== HexCer 18:1;O2/23:0 ==

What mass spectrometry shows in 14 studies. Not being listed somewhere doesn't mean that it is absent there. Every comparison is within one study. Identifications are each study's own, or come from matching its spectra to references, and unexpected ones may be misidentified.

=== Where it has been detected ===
- blood plasma (Homo sapiens); 3 studies
- blood serum (Homo sapiens); 2 studies
- colostrum (Bos taurus); 1 study
- blood (Homo sapiens); 1 study
- colorectal tumor (Homo sapiens); 1 study
- breast milk (Homo sapiens); 1 study
- 786-O xenograft tumor (Homo sapiens with Mus musculus); 1 study
- cerebral cortex (Homo sapiens); 1 study
- liver (Mus musculus); 1 study
- kidney (Mus musculus); 1 study
- brain (Mus musculus); 1 study
- bone marrow-derived megakaryocytes (Mus musculus); 1 study
- hippocampus (Mus musculus); 1 study

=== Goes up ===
- ischemia-reperfusion injury (45 days) vs uninjured, aged mice, in kidneys of male C57BL/6J mice: 2.1x (n=3)
- aged (12 months) vs young (8 weeks), both after ischemia-reperfusion injury, in kidneys of male C57BL/6J mice: 1.5x (n=3)
- female vs male, both XY sex chromosomes, in liver of mice: 1.7x (n=11)
- female vs male, both XX sex chromosomes, in liver of mice: 1.9x (n=10)

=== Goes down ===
- moderate vs mild COVID-19, in serum of hospitalized COVID-19 patients: 1.8x (n=16)
- severe vs mild COVID-19, in serum of hospitalized COVID-19 patients: 1.7x (n=17)